== gamma-Glu-Asp ==

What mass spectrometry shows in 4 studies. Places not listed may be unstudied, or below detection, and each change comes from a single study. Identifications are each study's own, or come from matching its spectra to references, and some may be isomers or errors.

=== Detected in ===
  cecum (Gallus gallus); 1 study
  colon (Homo sapiens); 1 study
  blood plasma (Mus musculus); 1 study
  feces (Mus musculus); 1 study